Title: Metabolites in feces of chow-fed mice 8 h after alpelisib dosing

Fecal pellets were collected from mice fed a standard grain-based chow 8 hours after an oral dose of alpelisib, a PI3K-alpha inhibitor, and profiled by hydrophilic interaction LC-MS. Chow contains plant material, including soy, and so supplies many phytochemicals that gut bacteria can transform.

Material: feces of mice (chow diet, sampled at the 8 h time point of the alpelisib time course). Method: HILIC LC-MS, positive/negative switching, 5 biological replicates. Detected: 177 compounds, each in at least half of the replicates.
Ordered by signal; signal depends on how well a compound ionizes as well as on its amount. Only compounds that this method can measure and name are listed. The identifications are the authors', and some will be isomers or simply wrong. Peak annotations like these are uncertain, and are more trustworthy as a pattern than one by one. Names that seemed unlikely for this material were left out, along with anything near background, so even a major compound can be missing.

1. FA 18:2
2. FA 18:1
3. Alpelisib
4. Palmitic acid
5. Stearic acid
6. FA 20:1
7. FA 18:3
8. Equol
9. FA 20:2
10. FA 22:6
11. Pentadecanoic acid
12. FA 22:4
13. Chenodeoxycholic acid
14. FA 20:4
15. FA 20:3
16. Succinic acid
17. Arachidic acid
18. FA 22:5
19. Butyric acid
20. FA 16:1
21. Heptadecanoic acid
22. Myristic acid
23. FA 20:5
24. Lithocholic acid
25. 5-Hydroxyindoleacetic acid
26. Hydroxyisocaproic acid
27. Taurodeoxycholic acid (tentative)
28. N-Acetylglutamic acid
29. Glutamic acid
30. Lactic acid
31. Lignoceric acid
32. Pantothenic acid
33. Hydrocinnamic acid
34. Pyruvic acid
35. N-Acetylaspartic acid
36. Fructose
37. Glyceric acid
38. Guanine
39. Malic acid
40. Taurocholic acid
41. Taurine
42. Glucose
43. Glutaric acid
44. 4-Hydroxyphenylacetic acid
45. Anthranilic acid
46. LPE 18:0
47. Indolelactic acid
48. Proline
49. Pimelic acid
50. Aspartic acid
51. Valine
52. 3-Hydroxyphenylacetic acid
53. N-Acetylmethionine
54. Equol sulfate
55. Methylsuccinic acid
56. Phenylalanine
57. N-Acetylasparagine
58. Leucine
59. LPE 16:0
60. Alanine
61. LPE 18:2
62. GABA
63. 2-Hydroxybutyric acid
64. Tyrosine
65. 5-Aminopentanoic acid
66. Tryptophan
67. Arginine
68. Inosine
69. Acetoacetic acid
70. Isoleucine
71. Hypoxanthine
72. Ornithine
73. 2-Hydroxyglutaric acid
74. Glutamine
75. LPI 16:0
76. Malonic acid
77. N-Acetylglutamine
78. Phytosphingosine
79. 4-Hydroxybenzoic acid
80. Hydroxyphenyllactic acid
81. Threonic acid
82. Adenosine
83. LPE 18:1
84. PE 36:4
85. Citrulline
86. Sphinganine
87. Hexose phosphate
88. Sucrose
89. Kynurenic acid
90. Imidazolepropionic acid
91. Sorbitol
92. 4-Acetamidobutanoic acid
93. Phenylacetylglycine
94. Phenol sulfate
95. N-Acetyltyrosine
96. N-Acetyllysine
97. Pyridoxal
98. N-Acetylphenylalanine
99. CAR 2:0
100. CAR 4:0
101. Fumaric acid
102. Threonine
103. Serine
104. PE 36:3
105. Creatinine
106. Xanthine
107. Galacturonic acid
108. Isovalerylglycine
109. Nicotinic acid
110. Citric acid or Isocitric acid
111. N-Acetylglucosamine 6-phosphate
112. Stachydrine
113. LPI 18:1
114. UDP-N-acetylglucosamine
115. Methionine
116. Bilirubin
117. Asparagine
118. LPI 18:0
119. Cytidine
120. UDP-glucose
121. Sphingosine
122. Glu-Ala
123. Raffinose
124. UMP
125. 3-Ureidopropionic acid
126. Glycine
127. 5'-Methylthioadenosine
128. Glycerophosphoethanolamine
129. Pipecolic acid (tentative)
130. Leu-Arg
131. PE 36:2
132. AMP
133. Arg-Ala
134. Equol 7-O-glucuronide
135. Sedoheptulose 7-phosphate
136. Histidine
137. Cresol sulfate
138. CMP
139. Anserine
140. Deoxyguanosine
141. Leu-Ser (tentative)
142. Aconitic acid
143. Creatine
144. Carbamoylaspartic acid
145. LPE 22:6
146. Glycerol 3-phosphate
147. Xanthosine
148. Glucosamine
149. Glu-Ser
150. Allantoin
151. Dimethylarginine
152. Methionine sulfoxide
153. Pseudouridine
154. Riboflavin
155. Deoxycarnitine
156. Pro-Ala
157. N-Acetylarginine
158. NAD+
159. Phosphoserine
160. Lys-Gly (tentative)
161. LPE 20:4
162. Ribose 5-phosphate
163. 5-Hydroxylysine
164. ADP
165. UDP-glucuronic acid
166. Ser-Gly
167. IMP
168. GMP
169. ADP-ribose
170. Asp-Arg
171. 3-Phosphoglyceric acid
172. dCMP
173. 4-Guanidinobutanoic acid
174. Pyridoxal 5'-phosphate
175. CAR 16:0
176. Cystathionine
177. ATP

Long-chain fatty acids such as linoleic, oleic and palmitic acid lead the list, with the orally given alpelisib also prominent. Equol, which gut bacteria make from the soy isoflavone daidzein, ranks high, as do the primary bile acid chenodeoxycholic acid, the secondary bile acid lithocholic acid and the fermentation products succinate and butyrate.